## Endoplasmic reticulum free fatty acids in U251 glioma cells expressing IDH1 R132H versus wild-type IDH1

Human U251 glioblastoma cells were transduced with a doxycycline-inducible lentiviral vector carrying the tumour-associated IDH1 R132H mutation and compared with control U251 cells with normal IDH1. The mutant enzyme produces D-2-hydroxyglutarate, which the study links to increased stearoyl-CoA desaturase, the rate-limiting enzyme in making monounsaturated fatty acids. Endoplasmic reticulum was enriched with a commercial kit and its free fatty acids were measured by liquid chromatography–mass spectrometry.

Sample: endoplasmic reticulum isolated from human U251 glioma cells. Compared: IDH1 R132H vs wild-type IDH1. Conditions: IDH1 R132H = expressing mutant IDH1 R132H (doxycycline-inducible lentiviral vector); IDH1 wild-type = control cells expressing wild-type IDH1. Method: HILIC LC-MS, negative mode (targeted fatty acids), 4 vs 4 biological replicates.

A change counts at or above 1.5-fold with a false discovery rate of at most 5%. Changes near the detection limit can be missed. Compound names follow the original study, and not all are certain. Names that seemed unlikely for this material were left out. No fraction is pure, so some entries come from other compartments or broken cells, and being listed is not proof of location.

Of 7 compounds compared, 1 was higher and none lower in “IDH1 R132H” than in “IDH1 wild-type”.

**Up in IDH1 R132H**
FA 16:1: 2.1×, 4/4 agree.

The monounsaturated 16:1 fatty acid, a direct product of stearoyl-CoA desaturase acting on palmitate, rises in mutant ER. The mutant and control cells are separately selected transduced lines, so some difference between lines cannot be excluded.